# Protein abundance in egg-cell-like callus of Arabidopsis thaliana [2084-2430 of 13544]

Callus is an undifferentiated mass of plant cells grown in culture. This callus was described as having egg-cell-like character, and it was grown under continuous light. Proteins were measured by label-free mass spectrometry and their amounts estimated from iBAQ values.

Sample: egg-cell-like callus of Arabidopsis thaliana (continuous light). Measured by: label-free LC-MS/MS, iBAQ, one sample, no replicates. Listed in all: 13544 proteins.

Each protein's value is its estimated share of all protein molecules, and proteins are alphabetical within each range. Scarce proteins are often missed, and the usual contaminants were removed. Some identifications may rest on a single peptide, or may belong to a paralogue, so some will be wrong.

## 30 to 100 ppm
gene_name,accession,description
AAPT2,O82568,Choline/ethanolaminephosphotransferase 2
ABCB25,Q9LVM1,"ABC transporter B family member 25, mitochondrial"
ABCB4,O80725,ABC transporter B family member 4
ABCF4,Q9M1H3,ABC transporter F family member 4
ACA10,Q9SZR1,"Calcium-transporting ATPase 10, plasma membrane-type"
ACA8,Q9LF79,"Calcium-transporting ATPase 8, plasma membrane-type"
ACO4,Q06588,1-aminocyclopropane-1-carboxylate oxidase 4
AER,Q39172,NADPH-dependent oxidoreductase 2-alkenal reductase
AGD5,Q9FL69,ADP-ribosylation factor GTPase-activating protein AGD5
AHL15,Q9M2S3,AT-hook motif nuclear-localized protein 15
AKR2A,Q9SAR5,Ankyrin repeat domain-containing protein 2A
AL3,Q9M2B4,PHD finger protein ALFIN-LIKE 3
AL7,Q8LA16,PHD finger protein ALFIN-LIKE 7
ALKBH1C,Q9LJH2,DNA N(6)-methyladenine demethylase ALKBH1C
AOX1C,O22048,"Ubiquinol oxidase 1c, mitochondrial"
AP17,Q84WL9,AP-2 complex subunit sigma
AP1M2,O22715,AP-1 complex subunit mu-2
AP4M,Q9SB50,AP-4 complex subunit mu
ASK4,Q9LNT9,SKP1-like protein 4
ASY2,F4JTJ9,Meiosis-specific protein ASY2
At1g02080,AT1G02080,Uncharacterized protein At1g02080
At1g03680,O48737,"Thioredoxin M1, chloroplastic"
At1g06900,F4HNU6,Nardilysin-like
At1g08050,AT1G08050,T6D22.13
At1g09290,AT1G09290,Uncharacterized protein At1g09290
At1g09870,AT1G09870,Multiple inositol polyphosphate phosphatase 1
At1g10310,Q9SY73,NADPH-dependent pterin aldehyde reductase
At1g10580,AT1G10580,Pre-mRNA-processing factor 17
At1g11930,AT1G11930,Pyridoxal phosphate homeostasis protein
At1g16740,AT1G16740,50S ribosomal protein L20
At1g18980,Q9LMC9,Germin-like protein subfamily T member 2
At1g19110,AT1G19110,Inter-alpha-trypsin inhibitor heavy chain-like protein
At1g19240,AT1G19240,T29M8.11
At1g21010,AT1G21010,(thale cress) hypothetical protein
AT1G25260,AT1G25260,
At1g26550,AT1G26550,Peptidyl-prolyl cis-trans isomerase
At1g28350,F4HWL4,"Tyrosine--tRNA ligase 2, cytoplasmic"
At1g29040,AT1G29040,50S ribosomal protein L34
At1g30720,Q9SA87,Berberine bridge enzyme-like 10
At1g31160,AT1G31160,HINT 2
At1g31730,Q8L7A9,AP-4 complex subunit epsilon
At1g31760,AT1G31760,DM2 domain-containing protein
At1g36280,AT1G36280,Adenylosuccinate lyase
At1g43690,AT1G43690,Uncharacterized protein At1g43690
At1g48200,AT1G48200,At1g48200
AT1G48860,AT1G48860,
At1g52600,AT1G52600,Signal peptidase complex catalytic subunit SEC11
At1g55090,Q9C723,Glutamine-dependent NAD(+) synthetase
At1g61730,Q9SYA9,Probable transcription factor At1g61730
At1g62640,P49243,"Beta-ketoacyl-[acyl-carrier-protein] synthase III, chloroplastic"
At1g67420,AT1G67420,Zn-dependent exopeptidases superfamily protein
At1g70570,AT1G70570,Anthranilate phosphoribosyltransferase
At1g75510,AT1G75510,At1g75700
At1g80930,AT1G80930,At1g80930/F23A5_23
At2g01190,AT2G01190,AT2G01190 protein
At2g01600,Q8LBH2,Putative clathrin assembly protein At2g01600
At2g01630,Q9ZU91,"Glucan endo-1,3-beta-glucosidase 3"
At2g02570,AT2G02570,Nucleic acid binding/RNA binding protein
At2g03820,AT2G03820,60S ribosomal export protein NMD3
At2g18193,Q8GW96,AAA-ATPase At2g18193
At2g19490,Q9ZUP2,"DNA repair protein recA homolog 3, mitochondrial"
At2g20690,AT2G20690,Riboflavin synthase
At2g25355,AT2G25355,Ribosomal RNA-processing protein 40
At2g25910,AT2G25910,3'-5' exonuclease domain-containing protein / K homology domain-containing protein / KH domain-containing protein
At2g27260,AT2G27260,(thale cress) hypothetical protein
At2g28430,AT2G28430,At2g28430/T1B3.5
At2g31350,Q9SID3,"Hydroxyacylglutathione hydrolase 2, mitochondrial"
At2g31725,AT2G31725,(thale cress) hypothetical protein
At2g33590,AT2G33590,CRL1
At2g33840,Q8S9J2,"Tyrosine--tRNA ligase 1, cytoplasmic"
At2g38870,AT2G38870,Protease inhibitor
At2g40600,AT2G40600,Appr-1-p processing enzyme family protein
At2g41600,AT2G41600,Mitochondrial glycoprotein family protein
At2g45990,AT2G45990,Ribosomal RNA small subunit methyltransferase G
At2g47850,Q84W91,Zinc finger CCCH domain-containing protein 32
At3g02650,P0C896,Small ribosomal subunit protein mS80 (rPPR6)
At3g02710,AT3G02710,ARM repeat superfamily protein
At3g03060,AT3G03060,AAA+ ATPase domain-containing protein
At3g03590,AT3G03590,DM2 domain-containing protein
AT3G05000,AT3G05000,
At3g07170,AT3G07170,AT3G07170 protein
At3g07568,AT3G07568,(thale cress) hypothetical protein
At3g08947,AT3G08947,ARM repeat superfamily protein
At3g10250,AT3G10250,Histidine-tRNA ligase
At3g12760,AT3G12760,Defective in cullin neddylation protein
At3g13845,AT3G13845,(thale cress) hypothetical protein
At3g14090,AT3G14090,Exocyst subunit Exo70 family protein
At3g19990,AT3G19990,Uncharacterized protein At3g19990
At3g26560,Q38953,Probable pre-mRNA-splicing factor ATP-dependent RNA helicase DEAH5
At3g51000,AT3G51000,soluble epoxide hydrolase
At3g51140,AT3G51140,DnaJ (DUF3353)
At3g51980,AT3G51980,Nucleotide exchange factor Fes1 domain-containing protein
AT3G52230,AT3G52230,
At3g53180,AT3G53180,Nodulin / glutamate-ammonia ligase-like protein
AT3G54200,AT3G54200,
AT3G56430,AT3G56430,
AT3G57220,AT3G57220,
AT3G58110,AT3G58110,
At3g59020,F4J738,Importin beta-like SAD2 homolog
AT3G61540,AT3G61540,
At4g08310,AT4G08310,AT4G08310 protein
At4g12130,Q8L733,"Putative transferase At4g12130, mitochondrial"
At4g12600,AT4G12600,Ribosomal protein L7Ae/L30e/S12e/Gadd45 family protein
At4g13720,Q8L968,Inosine triphosphate pyrophosphatase
AT4G14000,AT4G14000,
At4g15520,AT4G15520,tRNA/rRNA methyltransferase SpoU type domain-containing protein
At4g16260,Q8VZJ2,"Probable glucan endo-1,3-beta-glucosidase At4g16260"
At4g16800,F4JML5,"Probable enoyl-CoA hydratase 2, mitochondrial"
At4g22360,AT4G22360,SWIB complex BAF60b domain-containing protein
AT4G22720,AT4G22720,
At4g23860,AT4G23860,PHD finger protein-like protein
At4g24330,AT4G24330,At4g24330
At4g30600,AT4G30600,AT4g30600/F17I23_60
At4g31140,Q9M088,"Glucan endo-1,3-beta-glucosidase 5"
At4g31360,AT4G31360,Uncharacterized protein AT4g31360
At4g33640,Q8LBN7,Costars family protein At4g33640
At4g35785,AT4G35785,RNA-binding (RRM/RBD/RNP motifs) family protein
At4g36750,O23207,Probable NAD(P)H dehydrogenase (quinone) FQR1-like 2
At4g37190,AT4G37190,Protein misato homolog 1
At4g37550,AT4G37550,Acetamidase/Formamidase family protein
At4g40042,AT4G40042,Signal peptidase complex subunit 1
At5g02570,Q9LZ45,Histone H2B.9
AT5G05480,AT5G05480,
At5g07340,Q38798,Calnexin homolog 2
At5g08160,AT5G08160,non-specific serine/threonine protein kinase
AT5G08570,AT5G08570,
At5g09450,Q94B59,"Pentatricopeptide repeat-containing protein At5g09450, mitochondrial"
At5g11240,AT5G11240,Uncharacterized protein At5g11240
At5g19485,AT5G19485,Translation initiation factor eIF2B subunit gamma
At5g22480,AT5G22480,Zinc finger ZPR1-type domain-containing protein
At5g23535,AT5G23535,(thale cress) hypothetical protein
At5g24710,AT5G24710,Uncharacterized protein At5g24710
At5g42470,AT5G42470,BRISC and BRCA1-A complex member 2
At5g52580,AT5G52580,TBC1 domain family member 15
At5g53140,Q94AT1,Probable protein phosphatase 2C 76
At5g55610,AT5G55610,Isopentenyl-diphosphate delta-isomerase
At5g57950,AT5G57950,PDZ domain-containing protein
At5g61220,AT5G61220,(thale cress) hypothetical protein
AT5G66860,AT5G66860,
At5g67130,Q93XX5,PI-PLC X domain-containing protein At5g67130
At5g67490,AT5G67490,"Succinate dehydrogenase assembly factor 4, mitochondrial"
ATARFC1,AT3G22950,
ATTI2,O22866,Defensin-like protein 193
AXS1,Q9ZUY6,UDP-D-apiose/UDP-D-xylose synthase 1
BIP1,Q9LKR3,Heat shock 70 kDa protein BIP1
CAP1,O65902,Cyclase-associated protein 1
CATHB3,Q94K85,Cathepsin B-like protease 3
CBSCBSPB4,AT5G50640,
CDKB1-1,P25859,Cyclin-dependent kinase B1-1
CLB,Q9LEX1,Calcium-dependent lipid-binding protein
CLMP1,O48802,Protein CLMP1
CLPB4,Q8VYJ7,"Chaperone protein ClpB4, mitochondrial"
CML20,O82659,Probable calcium-binding protein CML20
CML49,Q8W4L0,Probable calcium-binding protein CML49
CP31B,Q9FGS0,"RNA-binding protein CP31B, chloroplastic"
CPK12,Q42396,Calcium-dependent protein kinase 12
CPK6,Q38872,Calcium-dependent protein kinase 6
CPN10-2,O80504,"10 kDa chaperonin 2, chloroplastic"
CPSF100,Q9LKF9,Cleavage and polyadenylation specificity factor subunit 2
CSN2,Q8W207,COP9 signalosome complex subunit 2
CSN4,Q8L5U0,COP9 signalosome complex subunit 4
CuAOzeta,Q8L866,"Amine oxidase [copper-containing] zeta, peroxisomal"
CWINV6,Q8W4S6,"Beta-fructofuranosidase, insoluble isoenzyme CWINV6"
CYC1-2,Q9FKS5,"Cytochrome c1 2, heme protein, mitochondrial"
CYCLASE2,Q94JT5,Cyclase-like protein 2
DBR1,Q94K01,Lariat debranching enzyme
DEK4,F4K4Y5,DEK domain-containing chromatin-associated protein 4
DGS1,Q8GUK1,"Protein DGS1, mitochondrial"
DHAR3,Q8LE52,"Glutathione S-transferase DHAR3, chloroplastic"
DIR20,Q9C891,Dirigent protein 20
DJ1D,Q9M8R4,Protein DJ-1 homolog D
DPE2,Q8RXD9,4-alpha-glucanotransferase DPE2
DXR,Q9XFS9,"1-deoxy-D-xylulose 5-phosphate reductoisomerase, chloroplastic"
ECI3,O23300,Enoyl-CoA delta isomerase 3
ELF5A-3,Q9C505,Eukaryotic translation initiation factor 5A-3
ELF9,AT5G16260,
emb1129,AT1G49400,
ERDJ3B,Q9LZK5,DnaJ protein ERDJ3B
FATA2,Q9SV64,"Oleoyl-acyl carrier protein thioesterase 2, chloroplastic"
FAX2,Q94A32,"Protein FATTY ACID EXPORT 2, chloroplastic"
FEN1,O65251,Flap endonuclease 1
FIB2,Q94AH9,rRNA 2'-O-methyltransferase fibrillarin 2
FIP37,Q9ZSZ8,FKBP12-interacting protein of 37 kDa
FIS1A,Q9M1J1,Mitochondrial fission 1 protein A
FOLB2,Q9FM54,Dihydroneopterin aldolase 2
FOLD1,A2RVV7,"Bifunctional protein FolD 1, mitochondrial"
FTIP4,Q9C8H3,FT-interacting protein 4
FTRC,Q9SJ89,"Ferredoxin-thioredoxin reductase catalytic chain, chloroplastic"
FTSZ2-1,O82533,"Cell division protein FtsZ homolog 2-1, chloroplastic"
FUC95A,Q8L7W8,Alpha-L-fucosidase 2
FYPP1,Q9SX52,Phytochrome-associated serine/threonine-protein phosphatase 1
G6PD5,Q9LK23,"Glucose-6-phosphate 1-dehydrogenase 5, cytoplasmic"
GB1,P49177,Guanine nucleotide-binding protein subunit beta
GDPD1,Q9SGA2,"Glycerophosphodiester phosphodiesterase GDPD1, chloroplastic"
GFA2,Q8GWW8,"Chaperone protein dnaJ GFA2, mitochondrial"
GGAT1,Q9LR30,Glutamate--glyoxylate aminotransferase 1
GID8,Q84WK5,Protein GID8 homolog
GIP1,Q8VZS6,GBF-interacting protein 1
GLTP1,O22797,Glycolipid transfer protein 1
GLU2,Q9T0P4,"Ferredoxin-dependent glutamate synthase 2, chloroplastic"
GPA1,P18064,Guanine nucleotide-binding protein alpha-1 subunit
GPT1,Q9M5A9,"Glucose-6-phosphate/phosphate translocator 1, chloroplastic"
GPX8,Q8LBU2,Probable glutathione peroxidase 8
HAL3A,Q9SWE5,Phosphopantothenoylcysteine decarboxylase
HDA15,Q8GXJ1,Histone deacetylase 15
HEMC,Q43316,"Porphobilinogen deaminase, chloroplastic"
HEN2,Q9ZVW2,DExH-box ATP-dependent RNA helicase DExH10
HISN5A,P34047,"Imidazoleglycerol-phosphate dehydratase 1, chloroplastic"
HSP90-1,P27323,Heat shock protein 90-1
HSP90-4,O03986,Heat shock protein 90-4
HXK3,Q9LPS1,Hexokinase-3
IBR3,Q8RWZ3,Probable acyl-CoA dehydrogenase IBR3
ICP55,F4HZG9,"Intermediate cleaving peptidase 55, mitochondrial"
IMPA4,O80480,Importin subunit alpha-4
IPMS2,Q9C550,"2-isopropylmalate synthase 2, chloroplastic"
IPP2,Q42553,"Isopentenyl-diphosphate Delta-isomerase II, chloroplastic"
ITPK4,O80568,"Inositol 1,3,4-trisphosphate 5/6-kinase 4"
JMJ30,Q8RWR1,Lysine-specific demethylase JMJ30
LACS7,Q8LKS5,"Long chain acyl-CoA synthetase 7, peroxisomal"
LARP6B,O80567,La-related protein 6B
LCD,Q9M1R1,L-cysteine desulfhydrase
LEA14,O03983,Probable desiccation-related protein LEA14
LIF2,Q9ASP6,Heterogeneous nuclear ribonucleoprotein Q
LIP5,Q9SZ15,Protein HOMOLOG OF MAMMALIAN LYST-INTERACTING PROTEIN 5
LIS,O22212,U4/U6 small nuclear ribonucleoprotein PRP4-like protein
LOG8,Q84MC2,Cytokinin riboside 5'-monophosphate phosphoribohydrolase LOG8
LTPG12,Q9ZVC7,Non-specific lipid transfer protein GPI-anchored 12
LYSA1,Q949X7,"Diaminopimelate decarboxylase 1, chloroplastic"
MAX2,Q9SIM9,F-box protein MAX2
MCM6,F4KAB8,DNA replication licensing factor MCM6
MDH2,P57106,"Malate dehydrogenase 2, cytoplasmic"
MFDX2,Q8S904,"Adrenodoxin-like protein 2, mitochondrial"
Mge1,Q9FLP3,"GrpE protein homolog 1, mitochondrial"
MKK5,Q8RXG3,Mitogen-activated protein kinase kinase 5
MMT1,Q9LTB2,Methionine S-methyltransferase
MPK4,Q39024,Mitogen-activated protein kinase 4
MRSA2,Q9LY15,Peptide methionine sulfoxide reductase A2
MSL10,Q9LYG9,Mechanosensitive ion channel protein 10
MSRB2,Q9C5C8,"Peptide methionine sulfoxide reductase B2, chloroplastic"
NAA20,Q8LGI8,N-terminal acetyltransferase B complex catalytic subunit NAA20
NAA25,F4KEY9,N-terminal acetyltransferase B complex auxiliary subunit NAA25
NADKC,Q0WUY1,Calmodulin calcium-dependent NAD kinase
NANA,Q9LTW4,"Aspartic proteinase NANA, chloroplast"
NDB2,Q94BV7,"External alternative NAD(P)H-ubiquinone oxidoreductase B2, mitochondrial"
NFD3,Q8VZT8,Small ribosomal subunit protein uS11m
NFYC9,Q8L4B2,Nuclear transcription factor Y subunit C-9
NPF8.3,P46032,Protein NRT1/ PTR FAMILY 8.3
NRP2,Q8LC68,NAP1-related protein 2
NRPB1,P18616,DNA-directed RNA polymerase II subunit RPB1
NRPB9B,Q8L5V0,"DNA-directed RNA polymerases II, IV and V subunit 9B"
NSF,Q9M0Y8,Vesicle-fusing ATPase
OEP7,Q9SVC4,Outer envelope membrane protein 7
OMA1,Q9FLI5,Mitochondrial metalloendopeptidase OMA1
OPR1,Q8LAH7,12-oxophytodienoate reductase 1
ORP3B,Q9SR33,Oxysterol-binding protein-related protein 3B
ORTH1,Q9FKA7,E3 ubiquitin-protein ligase ORTHRUS 1
OSCA3.1,Q9C8G5,Hyperosmolality-gated Ca2+ permeable channel 3.1
OST3B,Q9SYB5,Probable dolichyl-diphosphooligosaccharide--protein glycosyltransferase subunit 3B
OTU2,Q9LPT6,OVARIAN TUMOR DOMAIN-containing deubiquitinating enzyme 2
OVA1,Q9M2T9,"Methionine--tRNA ligase, chloroplastic/mitochondrial"
OXA1L,Q9SKD3,Mitochondrial inner membrane protein OXA1-like
P23-2,Q6ID70,Co-chaperone protein p23-2
PAP15,Q9SFU3,Purple acid phosphatase 15
PAS1,Q7DMA9,Peptidyl-prolyl cis-trans isomerase PASTICCINO1
PECT1,Q9ZVI9,Ethanolamine-phosphate cytidylyltransferase
PES,Q9LYK7,Pescadillo homolog
PEX11E,Q84JW1,Peroxisomal membrane protein 11E
PEX22,Q9LSX7,Peroxisome biogenesis protein 22
PEX4,Q8LGF7,Protein PEROXIN-4
PFD3,P57741,Prefoldin subunit 3
PIP,P93732,Proline iminopeptidase
PIRL9,Q8VYG9,Plant intracellular Ras-group-related LRR protein 9
PMD1,Q9LXR8,Peroxisomal and mitochondrial division factor 1
PMK,Q9C6T1,"Phosphomevalonate kinase, peroxisomal"
PPOX2,Q8S9J1,"Protoporphyrinogen oxidase 2, chloroplastic/mitochondrial"
PTI12,O49339,PTI1-like tyrosine-protein kinase 2
PUX7,Q94JZ8,Plant UBX domain-containing protein 7
PVA22,B9DHD7,Vesicle-associated protein 2-2
PVA42,Q8VYN2,Vesicle-associated protein 4-2
PYD1,Q9LVI9,"Dihydropyrimidine dehydrogenase (NADP(+)), chloroplastic"
QCR6-1,Q0WWE3,"Cytochrome b-c1 complex subunit 6-1, mitochondrial"
RABA1A,P28185,Ras-related protein RABA1a
RACK1B,Q9C4Z6,Small ribosomal subunit protein RACK1y
RAD23A,Q84L32,Probable ubiquitin receptor RAD23a
RBP47B,Q0WW84,Polyadenylate-binding protein RBP47B
RBP47C,Q9SX79,Polyadenylate-binding protein RBP47C
RE,B9DFK5,"Protein RETICULATA, chloroplastic"
RGTA1,Q8VYB7,Geranylgeranyl transferase type-2 subunit alpha 1
RH35,Q9LU46,DEAD-box ATP-dependent RNA helicase 35
RH5,Q9C551,DEAD-box ATP-dependent RNA helicase 5
RHD3,P93042,Protein ROOT HAIR DEFECTIVE 3
RHM2,Q9LPG6,"Trifunctional UDP-glucose 4,6-dehydratase/UDP-4-keto-6-deoxy-D-glucose 3,5-epimerase/UDP-4-keto-L-rhamnose-reductase RHM2"
RIBA1,P47924,"Bifunctional riboflavin biosynthesis protein RIBA 1, chloroplastic"
RPA2B,Q8LFJ8,Replication protein A 32 kDa subunit B
RPL26B,Q9FJX2,Large ribosomal subunit protein uL24y
RPL36AA,O23290,Large ribosomal subunit protein eL42z/eL42y
RPL7D,Q9LHP1,Large ribosomal subunit protein uL30w
RPN3B,Q9LQR8,26S proteasome non-ATPase regulatory subunit 3 homolog B
RPN8B,Q9C774,26S proteasome non-ATPase regulatory subunit 7 homolog B
RPS3C,Q9FJA6,Small ribosomal subunit protein uS3x
RPS6A,O48549,Small ribosomal subunit protein eS6z
RPS7,P92557,Small ribosomal subunit protein uS7m
RPS9M,Q8L6Z4,Small ribosomal subunit protein uS9m
RRA3,Q9LN62,Arabinosyltransferase RRA3
RRF,Q9M1X0,"Ribosome-recycling factor, chloroplastic"
RRP41,Q9SP08,Exosome complex component RRP41 homolog
RS31,P92964,Serine/arginine-rich splicing factor RS31
RSZ22A,Q9SJA6,Serine/arginine-rich splicing factor RSZ22A
S-RBP11,Q9FFZ6,"Small RNA-binding protein 11, chloroplastic"
SCPL29,Q949Q7,Serine carboxypeptidase-like 29
SEC24B,Q9M291,Protein transport protein SEC24 B
SEC8,Q93YU5,Exocyst complex component SEC8
SEH1,Q93VR9,Protein SEH1
SH3P2,Q8VWF1,SH3 domain-containing protein 2
SLP2,Q944L7,Shewanella-like protein phosphatase 2
SMU1,Q8W117,Suppressor of mec-8 and unc-52 protein homolog 1
SNF4,Q944A6,Sucrose nonfermenting 4-like protein
SPPA,Q9C9C0,"Serine protease SPPA, chloroplastic"
STA1,Q9ZT71,Protein STABILIZED1
STL2P,Q39221,SEC12-like protein 2
STP13,Q94AZ2,Sugar transport protein 13
SUR1,Q9SIV0,S-alkyl-thiohydroximate lyase SUR1
SYP22,P93654,Syntaxin-22
SYP32,Q9LK09,Syntaxin-32
TET9,Q9M0B7,Tetraspanin-9
THY-1,Q05762,Bifunctional dihydrofolate reductase-thymidylate synthase 1
TIC22,Q9SZB2,"Protein TIC 22, chloroplastic"
TIM22-4,A1XJK0,Mitochondrial import inner membrane translocase subunit TIM22-4
TIP41L,Q8VXY4,TIP41-like protein
TMN8,F4KIB2,Transmembrane 9 superfamily member 8
TOL9,Q8L860,TOM1-like protein 9
TPK1,B9DGU7,Thiamine pyrophosphokinase 1
TPS11,Q9ZV48,"Probable alpha,alpha-trehalose-phosphate synthase [UDP-forming] 11"
TRM112B,Q9C9R3,Multifunctional methyltransferase subunit TRM112 homolog B
TSBtype2,AT5G38530,
TTL,Q9LVM5,Uric acid degradation bifunctional protein TTL
TTM1,Q9C9B9,Inorganic pyrophosphatase TTM1
U2AF65B,Q8L716,Splicing factor U2af large subunit B
UBC28,Q94F47,Ubiquitin-conjugating enzyme E2 28
UBC3,P42746,Ubiquitin-conjugating enzyme E2 3
UBP12,Q9FPT1,Ubiquitin C-terminal hydrolase 12
UGT87A2,O64733,UDP-glycosyltransferase 87A2
UXS2,Q9LZI2,UDP-glucuronic acid decarboxylase 2
VAMP714,Q9FMR5,Vesicle-associated membrane protein 714
VIP1,Q9MA75,Transcription factor VIP1
WDR12,Q9LF27,Ribosome biogenesis protein WDR12 homolog
WDR26,Q9FNN2,WD repeat-containing protein 26 homolog